# Guanosine (entries 1 to 237 of 713)

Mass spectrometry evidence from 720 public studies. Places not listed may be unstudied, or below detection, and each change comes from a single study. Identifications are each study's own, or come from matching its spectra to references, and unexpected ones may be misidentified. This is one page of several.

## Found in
feces (Mus musculus) | 46 studies
feces (Homo sapiens) | 34 studies
liver (Mus musculus) | 32 studies
blood serum (Mus musculus) | 20 studies
blood serum (Homo sapiens) | 14 studies
cecal contents (Mus musculus) | 14 studies
brain (Mus musculus) | 11 studies
rumen fluid (Bos taurus) | 9 studies
colon contents (Mus musculus) | 9 studies
cultured cells (Escherichia coli) | 7 studies
urine (Homo sapiens) | 7 studies
blood plasma (Homo sapiens) | 6 studies
cecal contents (Gallus gallus) | 5 studies
heart (Mus musculus) | 5 studies
hippocampus (Mus musculus) | 5 studies
blood plasma (Mus musculus) | 5 studies
kidney (Mus musculus) | 5 studies
cultured cells (Staphylococcus aureus) | 5 studies
head (Drosophila melanogaster) | 4 studies
saliva (Homo sapiens) | 4 studies
cultured cells (Klebsiella pneumoniae) | 4 studies
colon (Mus musculus) | 4 studies
cecal contents (Rattus norvegicus) | 4 studies
feces (Rattus norvegicus) | 4 studies
liver (Rattus norvegicus) | 4 studies
cultured cells (Salmonella enterica) | 4 studies
blood serum (Sus scrofa) | 4 studies
leaf (Arabidopsis thaliana) | 3 studies
blood serum (Bos taurus) | 3 studies
MDA-MB-231 cells (Homo sapiens) | 3 studies
breast milk (Homo sapiens) | 3 studies
cerebral cortex (Mus musculus) | 3 studies
intestinal contents (Mus musculus) | 3 studies
gastrocnemius muscle (Mus musculus) | 3 studies
leaf (Nicotiana tabacum) | 3 studies
blood serum (Ovis aries) | 3 studies
cultured cells (Saccharomyces cerevisiae) | 3 studies
leaf (Arabidopsis thaliana with Pseudomonas syringae) | 2 studies
cultured cells (Bacillus siamensis) | 2 studies
feces (Bos taurus) | 2 studies
rectal contents (Bos taurus) | 2 studies
milk (Bos taurus) | 2 studies
cultured cells (Candida glabrata) | 2 studies
blood serum (Capra hircus) | 2 studies
seed (Chenopodium quinoa) | 2 studies
cultured cells (Chlorella sp.) | 2 studies
intestinal contents (Cyprinus carpio) | 2 studies
blood serum (Gallus gallus) | 2 studies
root (Glycine max) | 2 studies
cultured cells (Helicobacter pylori) | 2 studies
HEK293 cells (Homo sapiens) | 2 studies
blood (Homo sapiens) | 2 studies
THP-1 cells (Homo sapiens) | 2 studies
cultured cells (Microcystis aeruginosa) | 2 studies
lung (Mus musculus) | 2 studies
testis (Mus musculus) | 2 studies
placenta (Mus musculus) | 2 studies
tumor-associated macrophages (Mus musculus) | 2 studies
skeletal muscle (Mus musculus) | 2 studies
liver tumor (Mus musculus) | 2 studies
quadriceps muscle (Mus musculus) | 2 studies
bone marrow-derived macrophages (Mus musculus) | 2 studies
liver (Oncorhynchus mykiss) | 2 studies
grain (Oryza sativa) | 2 studies
rumen fluid (Ovis aries) | 2 studies
esophagus (Rattus norvegicus) | 2 studies
cultured cells (Schizosaccharomyces pombe) | 2 studies
leaf (Solanum lycopersicum) | 2 studies
fruit (Solanum lycopersicum) | 2 studies
heart (Sus scrofa) | 2 studies
immature Sertoli cells (Sus scrofa) | 2 studies
biceps femoris muscle (Sus scrofa) | 2 studies
blood plasma (Sus scrofa) | 2 studies
Sertoli cells (Sus scrofa) | 2 studies
colon contents (Sus scrofa) | 2 studies
larva (Thitarodes xiaojinensis with Ophiocordyceps sinensis) | 2 studies
leaf (Vitis vinifera) | 2 studies
rhizosphere soil (microbial community with Salix matsudana) | 2 studies
cultured cells (Acidithiobacillus ferrooxidans) | 1 study
intestinal contents (Acrossocheilus fasciatus) | 1 study
cultured cells (Aeromonas veronii) | 1 study
skin (Ahaetulla prasina) | 1 study
cultured cells (Alexandrium pacificum) | 1 study
leaf (Amaranthus caudatus) | 1 study
seed (Amaranthus caudatus) | 1 study
leaf (Amaranthus cruentus) | 1 study
seed (Amaranthus cruentus) | 1 study
leaf (Amaranthus hypochondriacus) | 1 study
seed (Amaranthus hypochondriacus) | 1 study
skin (Anas platyrhynchos) | 1 study
feces (Andrias davidianus) | 1 study
embryo (Anopheles gambiae) | 1 study
brain (Apis mellifera) | 1 study
hindgut (Apis mellifera) | 1 study
abdomen (Apis mellifera) | 1 study
hemolymph (Apis mellifera) | 1 study
liver (Aquarana catesbeiana) | 1 study
root (Arabidopsis thaliana) | 1 study
leaf (Arabidopsis thaliana with Botrytis cinerea) | 1 study
whole plant (Arabidopsis thaliana) | 1 study
cell suspension culture (Arabidopsis thaliana) | 1 study
mycelium (Aspergillus fumigatus) | 1 study
polyp (Aurelia coerulea) | 1 study
polyp (Aurelia coerulea with Bacillus paramycoides) | 1 study
fruiting body (Auricularia heimuer) | 1 study
cultured cells (Auxenochlorella pyrenoidosa) | 1 study
grain (Avena sativa) | 1 study
coelomic fluid (Azumapecten farreri) | 1 study
cultured cells (Bacteria) | 1 study
taproot (Beta vulgaris) | 1 study
brain (Bombus terrestris) | 1 study
hemolymph (Bombus terrestris) | 1 study
whole organism (Bombyx mori) | 1 study
whole larva (Bombyx mori) | 1 study
liver (Bos grunniens) | 1 study
rumen fluid (Bos grunniens) | 1 study
jejunum (Bos grunniens) | 1 study
jejunum (Bos grunniens with Escherichia coli) | 1 study
jejunum (Bos grunniens with Escherichia coli with Pediococcus pentosaceus) | 1 study
liver (Bos taurus) | 1 study
rumen epithelium (Bos taurus) | 1 study
blood plasma (Bos taurus) | 1 study
MDBK cells (Bos taurus) | 1 study
jejunal contents (Bos taurus) | 1 study
colostrum (Bos taurus) | 1 study
mammary gland (Bos taurus) | 1 study
mesophyll cells (Brassica napus) | 1 study
guard cells (Brassica napus) | 1 study
root (Brassica rapa) | 1 study
venom (Bungarus multicinctus) | 1 study
leaf (Camelina sativa) | 1 study
leaf (Camellia sinensis) | 1 study
tea infusion (Camellia sinensis) | 1 study
cultured cells (Candidatus Fonsibacter ubiquis) | 1 study
ovary (Canis lupus familiaris) | 1 study
inflorescence (Cannabis sativa) | 1 study
skeletal muscle (Capra hircus) | 1 study
rectal contents (Capra hircus) | 1 study
rumen fluid (Capra hircus) | 1 study
feces (Capra hircus) | 1 study
ovary (Capra hircus) | 1 study
uterus (Capra hircus) | 1 study
pericarp (Capsicum annuum) | 1 study
seed (Capsicum annuum) | 1 study
placenta (Capsicum annuum) | 1 study
calyx (Capsicum annuum) | 1 study
fruit stalk (Capsicum annuum) | 1 study
shoot apical meristem (Carica papaya) | 1 study
feces (Cervus elaphus) | 1 study
antler tip mesenchyme (Cervus nippon) | 1 study
cultured cells (Chaetoceros affinis) | 1 study
seed (Chenopodium album) | 1 study
seed (Chenopodium formosanum) | 1 study
leaf (Chimonobambusa quadrangularis) | 1 study
cultured cells (Chlamydomonas reinhardtii) | 1 study
cultured cells (Chromochloris zofingiensis) | 1 study
plant-based burger (Cicer arietinum with Beta vulgaris with Daucus carota with Allium cepa with Allium sativum with Avena sativa with Manihot esculenta) | 1 study
fruit pith (Citrus reticulata) | 1 study
pistil (Clematis) | 1 study
cultured cells (Comamonas testosteroni) | 1 study
visceral mass (Corbicula fluminea) | 1 study
sperm (Crassostrea gigas) | 1 study
oocytes (Crassostrea gigas) | 1 study
CHO cells (Cricetulus griseus) | 1 study
hypocotyl (Cucurbita moschata) | 1 study
hindgut (Cyprinus carpio) | 1 study
hindgut (Cyprinus carpio with Aeromonas hydrophila) | 1 study
venom (Daboia siamensis) | 1 study
xylem (Dalbergia odorifera) | 1 study
intestine (Danio rerio) | 1 study
mycelium (Diaporthe nobilis with Bacillus velezensis) | 1 study
tuber (Dioscorea polystachya) | 1 study
bulbil (Dioscorea polystachya) | 1 study
carcass (Drosophila melanogaster) | 1 study
gut (Drosophila melanogaster) | 1 study
whole body (Drosophila melanogaster) | 1 study
hemolymph (Drosophila melanogaster) | 1 study
muscle (Drosophila melanogaster) | 1 study
gut (Eisenia fetida) | 1 study
liver (Eleutheronema tetradactylum) | 1 study
cultured cells (Enterococcus faecalis) | 1 study
leaf (Epimedium brevicornu) | 1 study
epidermis (Epinephelus fuscoguttatus x Epinephelus lanceolatus) | 1 study
floral nectar (Eriobotrya japonica) | 1 study
honey (Eriobotrya japonica) | 1 study
hepatopancreas (Eriocheir sinensis) | 1 study
blood serum (Felis catus) | 1 study
feces (Felis catus) | 1 study
root (Fragaria x ananassa) | 1 study
fruit (Fragaria x ananassa) | 1 study
fruit (Fragaria × ananassa) | 1 study
mycelium (Fusarium oxysporum) | 1 study
intestinal contents (Gallus gallus) | 1 study
breast muscle (Gallus gallus) | 1 study
jejunal contents (Gallus gallus) | 1 study
feces (Gallus gallus) | 1 study
liver (Gallus gallus) | 1 study
subcutaneous adipose tissue (Gallus gallus domesticus) | 1 study
cultured cells (Gephyrocapsa oceanica) | 1 study
trophozoites (Giardia duodenalis) | 1 study
trophozoites (Giardia duodenalis with Giardia lamblia virus) | 1 study
mycelium (Glomerella cingulata) | 1 study
hypocotyl (Glycine max with Rhizoctonia solani) | 1 study
fermented soybean (Glycine max) | 1 study
seed (Glycine max) | 1 study
cultured cells (Hannaella zeae) | 1 study
erythroblasts (Homo sapiens) | 1 study
liver (Homo sapiens) | 1 study
HONE-1 cells (Homo sapiens) | 1 study
T47D cells (Homo sapiens) | 1 study
myometrium (Homo sapiens) | 1 study
colorectal tumor (Homo sapiens) | 1 study
carotid atherosclerotic plaque (Homo sapiens) | 1 study
NCI-H2452 cells (Homo sapiens) | 1 study
nasal lavage fluid (Homo sapiens) | 1 study
bronchoalveolar lavage fluid (Homo sapiens with Mycoplasma pneumoniae) | 1 study
vaginal secretion (Homo sapiens) | 1 study
aortic valve (Homo sapiens) | 1 study
brain organoids (Homo sapiens) | 1 study
HCT116 cells (Homo sapiens) | 1 study
H1792 cells (Homo sapiens) | 1 study
colostrum (Homo sapiens) | 1 study
HK-2 cells (Homo sapiens) | 1 study
engineered heart tissue (Homo sapiens) | 1 study
dried blood spot (Homo sapiens) | 1 study
stomach (Homo sapiens) | 1 study
diabetic foot ulcer (Homo sapiens with Staphylococcus aureus) | 1 study
AGS cells (Homo sapiens) | 1 study
colon (Homo sapiens) | 1 study
THLE-2 cells (Homo sapiens) | 1 study
left atrial appendage (Homo sapiens) | 1 study
SK-OV-3 cells (Homo sapiens) | 1 study
cerebrospinal fluid (Homo sapiens) | 1 study
monocytes (Homo sapiens) | 1 study
adipose tissue (Homo sapiens) | 1 study
skin fibroblasts (Homo sapiens) | 1 study
tear fluid (Homo sapiens) | 1 study